Metabolites of cultured mouse chondrocytes (negative-ion LC-MS)

Cultured mouse chondrocytes, the cells that build and maintain joint cartilage, were extracted with cold methanol and profiled by untargeted liquid chromatography–mass spectrometry in negative-ion mode. These are control cells that received no transferred mitochondria, in a study of how osteocyte mitochondria taken up by chondrocytes drive cartilage inflammation in osteoarthritis.

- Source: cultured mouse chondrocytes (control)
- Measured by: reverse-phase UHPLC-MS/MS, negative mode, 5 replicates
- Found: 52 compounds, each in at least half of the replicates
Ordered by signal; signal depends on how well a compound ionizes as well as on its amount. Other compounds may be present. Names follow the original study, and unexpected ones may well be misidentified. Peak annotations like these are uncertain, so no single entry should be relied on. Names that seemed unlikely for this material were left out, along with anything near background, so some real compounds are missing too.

Arachidonic acid; Docosahexaenoic acid; Stearic acid; Malic acid; Oleic acid; Citric acid; PE 18:1_18:1; Palmitic acid; LPE 18:0; Gly-Phe; LPE 18:1; LPE 16:0; Linoleic acid; Palmitoleic acid; LPE 20:4; gamma-Glu-Leu; UMP; Ala-Leu; Ribulose 5-phosphate; PE O-18:1/20:4; UDP-N-acetylglucosamine; LPE 22:6; PE 18:0_18:1; UDP-glucose; LPE 18:2; Glutathione disulfide; LPE 16:1.
Fumaric acid; Glycerol 3-phosphate; FA 20:1; Uridine; LPE 22:5; Lauric acid; Gly-Ile; Glyceric acid; LPA 18:2; Cysteine-glutathione disulfide; Myristic acid; Prostaglandin E2; Thymidine; FMN; 5'-Methylthioadenosine; FA 20:2; 3-Phosphoglyceric acid; PE 18:0_20:3; LPE 22:4; LPE 14:0; PE O-18:1/22:5; LPE 17:0; Pantetheine; NAD+; PE 18:1_22:5.

Free fatty acids lead the list, with arachidonic acid, docosahexaenoic acid, stearic and oleic acids at the top, alongside the TCA-cycle acids malate and citrate. Ethanolamine phospholipids and lysophospholipids make up much of the remainder. Some free fatty acid signal in cell extracts can come from phospholipid breakdown during handling.